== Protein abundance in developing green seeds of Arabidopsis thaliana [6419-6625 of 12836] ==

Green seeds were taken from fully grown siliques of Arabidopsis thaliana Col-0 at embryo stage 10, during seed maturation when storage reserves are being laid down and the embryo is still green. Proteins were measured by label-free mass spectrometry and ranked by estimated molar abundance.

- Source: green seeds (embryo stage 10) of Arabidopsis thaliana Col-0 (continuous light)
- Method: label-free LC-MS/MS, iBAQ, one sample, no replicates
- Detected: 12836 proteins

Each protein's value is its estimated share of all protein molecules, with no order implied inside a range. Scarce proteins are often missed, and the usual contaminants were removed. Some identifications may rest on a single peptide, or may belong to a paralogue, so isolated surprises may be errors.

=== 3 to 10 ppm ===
- ABC transporter C family member 9 (ABCC9) [Q9M1C7]
- Protein ABIL1 (ABIL1) [Q8S8M5]
- Alpha-crystallin domain-containing protein 22.3 (ACD22.3) [Q84K79]
- Agamous-like MADS-box protein AGL5 (AGL5) [P29385]
- DNA N(6)-methyladenine demethylase ALKBH1C (ALKBH1C) [Q9LJH2]
- E3 ubiquitin-protein ligase APD2 (APD2) [Q6DBH0]
- Probable E3 ubiquitin-protein ligase ARI5 (ARI5) [Q8L829]
- Probable E3 ubiquitin-protein ligase ARI7 (ARI7) [Q84RR0]
- Actin-related protein 2/3 complex subunit 2A (ARPC2A) [Q8LGI3]
- Protein ABA AND ROS SENSITIVE 1 (ARS1) [Q9M8S7]
- Kinetochore protein (At1g02960) [AT1G02960]
- 1-aminocyclopropane-1-carboxylate oxidase homolog 6 (At1g04350) [P93824]
- Tropinone reductase homolog At1g07440 (At1g07440) [P0DKI3]
- Probable protein phosphatase 2C 5 (At1g09160) [O80492]
- Cx9C motif-containing protein 4 (At1g09794) [AT1G09794]
- G-type lectin S-receptor-like serine/threonine-protein kinase At1g11330 (At1g11330) [Q9SXB8]
- Exportin-1/Importin-beta-like domain-containing protein (At1g12930) [AT1G12930]
- 2-oxoglutarate-dependent dioxygenase-like protein (At1g15540) [AT1G15540]
- Galactose oxidase/kelch repeat superfamily protein (At1g18610) [AT1G18610]
- Nucleolin (At1g19990) [AT1G19990]
- (thale cress) hypothetical protein (At1g24610) [AT1G24610]
- Eukaryotic aspartyl protease family protein (At1g25510) [AT1G25510]
- Ubiquitin system component Cue protein (At1g27752) [AT1G27752]
- (thale cress) hypothetical protein (At1g30300) [AT1G30300]
- Uncharacterized protein At1g31410 (At1g31410) [AT1G31410]
- Leucine-rich repeat (LRR) family protein (At1g33670) [AT1G33670]
- AT1G34350
- IMS import disulfide relay-system CHCH-CHCH-like Cx9C domain-containing protein (At1g47278) [AT1G47278]
- CwfJ-like family protein (At1g56290) [AT1G56290]
- G-type lectin S-receptor-like serine/threonine-protein kinase At1g61370 (At1g61370) [O64783]
- Sterile alpha motif (SAM) domain-containing protein (At1g70180) [AT1G70180]
- Nuclear transport factor 2 (NTF2) family protein (At1g71480) [AT1G71480]
- Putative ankyrin (At2g03430) [AT2G03430]
- Sorting nexin-13 (At2g15900) [AT2G15900]
- AFG1-like ATPase family protein (At2g25530) [AT2G25530]
- CRL2 (At2g33600) [AT2G33600]
- Serine aminopeptidase S33 domain-containing protein (At2g39400) [AT2G39400]
- glucan endo-1,3-beta-D-glucosidase (At2g39640) [AT2G39640]
- (thale cress) hypothetical protein (At2g41380) [AT2G41380]
- Expressed protein (At2g42040) [AT2G42040]
- F-box/kelch-repeat protein At2g44130 (At2g44130) [O80582]
- At2g44230/F4I1.4 (At2g44230) [AT2G44230]
- (thale cress) hypothetical protein (At3g03150) [AT3G03150]
- Putative casein kinase (At3g03940) [AT3G03940]
- Ribosomal protein L12/ ATP-dependent Clp protease adaptor protein ClpS family protein (At3g06040) [AT3G06040]
- Myb-like domain-containing protein (At3g07565) [AT3G07565]
- Rubisco methyltransferase family protein (At3g07670) [AT3G07670]
- Glycerol-3-phosphate dehydrogenase [NAD(+)] At3g07690, cytosolic (At3g07690) [Q9S785]
- Pentatricopeptide repeat-containing protein At3g13150 (At3g13150) [Q9LK58]
- Uncharacterized protein (At3g20100) [AT3G20100]
- (thale cress) hypothetical protein (At3g20680) [AT3G20680]
- Sec20 C-terminal domain-containing protein (At3g24315) [AT3G24315]
- Glycine-rich protein (At3g29075) [AT3G29075]
- Uncharacterized protein At3g49140 (At3g49140) [Q0WMN5]
- AT3G49990
- (thale cress) hypothetical protein (At3g62920) [AT3G62920]
- Probable methyltransferase PMT3 (At4g14360) [Q93YV7]
- Chromatin modification-related protein MEAF6 (At4g14385) [AT4G14385]
- (thale cress) hypothetical protein (At4g16710) [AT4G16710]
- UDP-N-acetylglucosamine transferase subunit ALG14 (At4g18230) [AT4G18230]
- Transducin/WD40 repeat-like superfamily protein (At4g18905) [AT4G18905]
- HnRNP-like protein (At4g26650) [AT4G26650]
- NADH dehydrogenase [ubiquinone] 1 alpha subcomplex subunit 12 (At4g26965) [AT4G26965]
- CCT motif family protein (At4g27900) [AT4G27900]
- GDSL esterase/lipase At4g28780 (At4g28780) [Q9SVU5]
- At4g28820 (At4g28820) [AT4G28820]
- Alpha/beta-Hydrolases superfamily protein (At4g33180) [AT4G33180]
- Receptor protein kinase-like protein At4g34220 (At4g34220) [Q94C77]
- At5g04070 (At5g04070) [AT5G04070]
- Translation factor GUF1 homolog, chloroplastic (At5g08650) [Q9FNM5]
- Transmembrane protein (At5g09995) [AT5G09995]
- Probable inactive receptor kinase At5g10020 (At5g10020) [Q0WR59]
- Probable protein phosphatase 2C 69 (At5g10740) [Q8LAY8]
- Polynucleotide 5'-hydroxyl-kinase NOL9 (At5g11010) [Q8VYP6]
- Defensin-like protein 49 (At5g19172) [Q2V366]
- Rab-GAP TBC domain-containing protein (At5g41940) [AT5G41940]
- indole-3-glycerol-phosphate synthase (At5g48220) [AT5G48220]
- Alpha/beta-Hydrolases superfamily protein (At5g49950) [AT5G49950]
- AT5G50650
- Rubredoxin-like superfamily protein (At5g51010) [AT5G51010]
- RNA pseudouridine synthase 7 (At5g51140) [Q9LU60]
- AT5G58210
- D-xylose-proton symporter-like 3, chloroplastic (At5g59250) [Q0WWW9]
- 1-aminocyclopropane-1-carboxylate oxidase homolog 12 (At5g59540) [Q9LTH7]
- (thale cress) hypothetical protein (At5g61220) [AT5G61220]
- Mediator-associated protein 2 (At5g64680) [F4KF27]
- ATARLB1 [AT5G52210]
- Autophagy-related protein 18h (ATG18H) [Q8H1Q5]
- Chaperone protein dnaJ 13 (ATJ13) [Q39079]
- ATMAP4K [AT1G53165]
- AUGMIN subunit 4 (AUG4) [Q8GYM3]
- Probable serine/threonine protein phosphatase 2A regulatory subunit B''delta (B''DELTA) [Q9SLI8]
- BAG family molecular chaperone regulator 2 (BAG2) [Q0WPX7]
- Transcription factor bHLH3 (BHLH3) [O23487]
- Transcription factor bHLH80 (BHLH80) [Q9C8P8]
- Ribosome biogenesis protein BOP1 homolog (BOP1) [F4IH25]
- bZIP transcription factor 29 (BZIP29) [Q8H1F0]
- Protein C2-DOMAIN ABA-RELATED 11 (CAR11) [Q9FIK8]
- Calcineurin B-like protein 10 (CBL10) [Q7FRS8]
- Putative DUF21 domain-containing protein At3g13070, chloroplastic (CBSDUFCH1) [Q9LK65]
- Carbon catabolite repressor protein 4 homolog 4 (CCR4-4) [A8MS41]
- Protein CHAPERONE-LIKE PROTEIN OF POR1, chloroplastic (CPP1) [Q9FN50]
- Protein LUTEIN DEFICIENT 5, chloroplastic (CYP97A3) [Q93VK5]
- AP-3 complex subunit delta (DELTA-ADR) [Q9C744]
- DUF724 domain-containing protein 6 (DUF6) [O22897]
- Early nodulin-like protein 18 (ENODL18) [O82083]
- Ubiquitin-like-specific protease ESD4 (ESD4) [Q94F30]
- Polycomb group protein FERTILIZATION-INDEPENDENT ENDOSPERM (FIE) [Q9LT47]
- Folylpolyglutamate synthase (FPGS2) [F4J2K2]
- Protein farnesyltransferase subunit beta (FTB) [Q38920]
- Probable inactive ATP-dependent zinc metalloprotease FTSHI 2, chloroplastic (FTSHI2) [A8MPR5]
- Probable inactive ATP-dependent zinc metalloprotease FTSHI 4, chloroplastic (FTSHI4) [F4KF14]
- GATA transcription factor 25 (GATA25) [Q9LRH6]
- GLABROUS1 enhancer-binding protein (GEBP) [Q9ASZ1]
- GBF-interacting protein 1-like (GIP1L) [A4FVR1]
- Glycerophosphocholine acyltransferase 1 (GPC1) [Q9FJB4]
- Protein gamma response 1 (GR1) [Q9ZRT1]
- Small RNA 2'-O-methyltransferase (HEN1) [Q9C5Q8]
- ERAD-associated E3 ubiquitin-protein ligase HRD1A (HRD1A) [Q9LW77]
- 23.6 kDa heat shock protein, mitochondrial (HSP23.6) [Q96331]
- IAA-amino acid hydrolase ILR1-like 3 (ILL3) [O81641]
- PHD finger protein ING2 (ING2) [B3H615]
- Protein IQ-DOMAIN 1 (IQD1) [Q9SF32]
- Probable beta-1,4-xylosyltransferase IRX9H (IRX9H) [Q9SXC4]
- Lysine-specific demethylase JMJ21 (JMJ21) [Q9M9E8]
- K(+) efflux antiporter 1, chloroplastic (KEA1) [Q9ZTZ7]
- Kinesin-like protein KIN-13B (KIN13B) [Q940Y8]
- LOB domain-containing protein 42 (LBD42) [Q9CA30]
- Long chain base biosynthesis protein 2a (LCB2a) [Q9LSZ9]
- Long chain base biosynthesis protein 2b (LCB2b) [Q9M304]
- Lipid phosphate phosphatase epsilon 1, chloroplastic (LPPE1) [F4J220]
- Protein LHCP TRANSLOCATION DEFECT (LTD) [Q8VY88]
- Microtubule-associated protein 70-2 (MAP70.2) [Q8L7S4]
- Methyl-CpG-binding domain-containing protein 6 (MBD6) [Q9LTJ1]
- Multiple C2 domain and transmembrane region protein 5 (MCTP5) [Q9LXU2]
- Malate synthase (MLS) [Q9LZC3]
- Transportin MOS14 (MOS14) [Q8GUL2]
- MA3 DOMAIN-CONTAINING TRANSLATION REGULATORY FACTOR 2 (MRF2) [O80548]
- N6-adenosine-methyltransferase non-catalytic subunit MTB (MTB) [Q94AI4]
- NAC domain-containing protein 79 (NAC079) [Q9FLR3]
- DNA polymerase II subunit B4 (NF-YB11) [Q9ZQH2]
- Metal transporter Nramp3 (NRAMP3) [Q9SNV9]
- DNA-directed RNA polymerases II, IV and V subunit 9B (NRPB9B) [Q8L5V0]
- GCN5-related N-acetyltransferase 2, chloroplastic (NSI) [Q7X9V3]
- Nucleolin 2 (NUCL2) [Q1PEP5]
- Nudix hydrolase 23, chloroplastic (NUDT23) [P93740]
- Nuclear pore complex protein NUP107 (NUP107) [Q8L748]
- O-fucosyltransferase 2 (OFUT2) [F4IAL1]
- O-fucosyltransferase 31 (OFUT31) [Q7Y030]
- Oxysterol-binding protein-related protein 1C (ORP1C) [Q8L751]
- Hyperosmolality-gated Ca2+ permeable channel 1.1 (OSCA1) [Q9XEA1]
- OVARIAN TUMOR DOMAIN-containing deubiquitinating enzyme 4 (OTU4) [Q8LBZ4]
- Probable prolyl 4-hydroxylase 12 (P4H12) [Q8GXT7]
- Phytanoyl-CoA dioxygenase (PAHX) [Q9ZVF6]
- Probable polyamine oxidase 5 (PAO5) [Q9SU79]
- Purple acid phosphatase 15 (PAP15) [Q9SFU3]
- Purple acid phosphatase 22 (PAP22) [Q8S340]
- Protein S-acyltransferase 8 (PAT08) [Q9SB58]
- Pentatricopeptide repeat-containing protein At4g21065 (PCMP-H28) [A8MQA3]
- PWWP domain-containing protein 2 (PDP2) [Q9SF36]
- Sister chromatid cohesion protein PDS5 homolog D (PDS5D) [A8MRD9]
- Peroxidase 66 (PER66) [Q9LT91]
- D-3-phosphoglycerate dehydrogenase 3, chloroplastic (PGDH3) [Q9LT69]
- Protein PIR (PIR) [Q5S2C3]
- Peroxisomal membrane protein PMP22 (PMP22) [Q9ZS51]
- DNA polymerase delta catalytic subunit (POLD1) [Q9LVN7]
- Potassium transporter 13 (POT13) [Q8LPL8]
- Protein PSK SIMULATOR 3 (PSI3) [P0DO24]
- Polypyrimidine tract-binding protein homolog 1 (PTB) [Q9MAC5]
- U-box domain-containing protein 13 (PUB13) [Q9SNC6]
- Ras-related protein RABA1a (RABA1A) [P28185]
- Ras-related protein RABC2b (RABC2B) [Q9SF92]
- Protein RALF-like 22 (RALFL22) [Q9MA62]
- Probable cysteine protease RDL2 (RDL2) [Q9LT77]
- Protein RDM1 (RDM1) [Q9LUJ3]
- Protein RNA-directed DNA methylation 3 (RDM3) [F4JW79]
- E3 ubiquitin-protein ligase RGLG3 (RGLG3) [Q8RX26]
- Bifunctional riboflavin biosynthesis protein RIBA 1, chloroplastic (RIBA1) [P47924]
- Replication protein A 14 kDa subunit A (RPA3A) [Q9LXK1]
- Probable ribose-5-phosphate isomerase 1 (RPI1) [Q9C998]
- Large ribosomal subunit protein uL2my, C-terminal part (RPL2-C) [Q8VZU4]
- DNA-directed RNA polymerase subunit beta' (rpoC1) [P56763]
- Small ribosomal subunit protein uS7cz/uS7cy (rps7-A) [P61841]
- Protein root UVB sensitive 2, chloroplastic (RUS2) [Q9SJX7]
- Protein SCAR2 (SCAR2) [Q5XPJ9]
- Small RNA degrading nuclease 3 (SDN3) [Q8RXK2]
- F-box protein SKIP22 (SKIP22) [Q9ZUB8]
- Serine/threonine-protein kinase STN8, chloroplastic (STN8) [Q9LZV4]
- Protein SWEETIE (SWEETIE) [F4HRS2]
- L-tryptophan--pyruvate aminotransferase 1 (TAA1) [Q9S7N2]
- Transcription initiation factor TFIID subunit 6 (TAF6) [Q9MAU3]
- PP2A regulatory subunit TAP46 (TAP46) [Q8LDQ4]
- Tryptophan aminotransferase-related protein 2 (TAR2) [Q94A02]
- Protein tesmin/TSO1-like CXC 5 (TCX5) [Q9SZD1]
- General transcription and DNA repair factor IIH subunit TFB1-1 (TFB1-1) [Q3ECP0]
- tRNA(His) guanylyltransferase 1 (THG1) [F4IRQ5]
- THO complex subunit 5B (THO5B) [F4K4J0]
- Mitochondrial import receptor subunit TOM5 homolog (TOM5) [Q9SD80]
- Mitochondrial import receptor subunit TOM6 homolog (TOM6) [Q9XIA7]
- TPR2 [AT1G04130]
- UBP1-associated protein 2B (UBA2B) [O80678]
- UDP-N-acetylglucosamine transporter UGNT1 (UGNT1) [A8MRY9]
- Urease (URE) [Q9SR52]
- Vacuolar protein sorting-associated protein 32 homolog 1 (VPS32.1) [O82197]
- Vacuolar protein sorting-associated protein 35B (VPS35B) [F4I0P8]
- Protein VTE6, chloroplastic (VTE6) [Q9SYM0]
- Probable xyloglucan endotransglucosylase/hydrolase protein 32 (XTH32) [Q9SJL9]